== Mannonic acid ==

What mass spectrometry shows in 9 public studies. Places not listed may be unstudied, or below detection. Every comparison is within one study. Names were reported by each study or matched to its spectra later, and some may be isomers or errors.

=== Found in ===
- blood plasma (Homo sapiens); 2 studies
- Ramos cells (Homo sapiens); 1 study
- feces (Homo sapiens); 1 study
- lens (Mus musculus); 1 study
- lens fiber cells (Mus musculus); 1 study
- epididymal white adipose tissue (Mus musculus); 1 study
- liver (Mus musculus); 1 study
- skeletal muscle (Mus musculus); 1 study
- blood serum (Mus musculus); 1 study
- visceral white adipose tissue (Mus musculus); 1 study
- leaf (Nicotiana tabacum); 1 study
- cecal content (Rattus norvegicus); 1 study
- blood serum (Rattus norvegicus); 1 study

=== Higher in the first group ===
- postnatal day 3 vs embryonic day 18, in lenses of wild-type C57BL/6J mice: 2-fold (n=4)